**Untargeted metabolite profile of peeled tuber flesh from the potato cultivar Atlantic**

Peeled tuber flesh of the commercial potato (Solanum tuberosum) cultivar Atlantic was profiled by untargeted reversed-phase LC-MS/MS in positive and negative ion modes. Tubers were field-grown with standard fertilization, harvested at commercial maturity 120 days after planting, and had the peel removed before freezing. Atlantic is a widely grown white-fleshed chipping cultivar with low carotenoid content, and it served as a reference alongside other cultivars and high-carotenoid hybrid lines.

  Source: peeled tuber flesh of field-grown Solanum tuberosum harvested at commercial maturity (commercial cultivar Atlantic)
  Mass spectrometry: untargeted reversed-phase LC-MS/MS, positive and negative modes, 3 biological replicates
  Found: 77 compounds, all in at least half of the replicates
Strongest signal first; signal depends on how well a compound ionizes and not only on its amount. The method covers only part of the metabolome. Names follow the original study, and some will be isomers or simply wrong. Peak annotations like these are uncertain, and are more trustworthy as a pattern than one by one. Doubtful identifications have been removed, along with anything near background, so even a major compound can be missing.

  Glutamine
  13-HODE or 9-HODE
  Citric acid
  PC
  Malic acid
  GABA
  Arginine
  Isoleucine
  PA 34:2
  PA 34:1
  FA 18:2;O2
  Methionine
  Pipecolic acid
  Phenylalanine
  Adenine
  Pyroglutamic acid
  alpha-Solanine
  MGDG 16:0_18:1
  Glycerophosphocholine
  Aconitic acid
  Sucrose
  Guanosine
  Tyramine
  PG 16:0_18:2
  PI 34:2
  PG 16:0_18:1
  Fructose 6-phosphate
  Glycerophosphoethanolamine
  Adenosine
  Allantoin
  Tryptophan
  Tyrosine
  Uridine
  Spermidine
  PC 36:3
  PC 34:1
  Leu-Leu
  Gly-Val
  Threonine
  Pantothenic acid
  Histidine
  Serine
  alpha-Chaconine
  Cytidine
  PE 18:1_18:1
  Linolenic acid
  Threonic acid
  Glycerophosphoinositol
  Coumaroylquinic acid
  Lysine
  Methionine sulfoxide
  Citrulline
  Glyceric acid
  PI 16:0_18:1
  Sedoheptulose 7-phosphate
  N6,N6,N6-Trimethyllysine
  Ile-Pro
  Gly-Leu
  Glutathione disulfide
  Phytosphingosine
  Glycerophosphoric acid
  2-Oxoglutaric acid
  Ile-Glu
  Guanine
  Asn-Leu
  PI 36:2
  Pyridoxine
  Ala-Ile
  Ala-Tyr
  LPG 16:0
  Cryptochlorogenic acid
  4-Hydroxybenzoic acid
  Fumaric acid
  Abscisic acid
  LPE 16:0
  Leu-Val
  Kaempferol 3-O-rutinoside

Free amino acids lead the list, with glutamine first, followed by GABA, arginine and isoleucine, alongside the tricarboxylic acid cycle intermediates citric and malic acid. The steroidal glycoalkaloids alpha-solanine and alpha-chaconine are detected even though the peel was removed. Phospholipids and galactolipids such as PA 34:2 and MGDG 16:0_18:1 also appear, along with an oxidized linoleic acid product (13-HODE or 9-HODE) ranked high, so lipid-derived signals form a sizeable part of the list.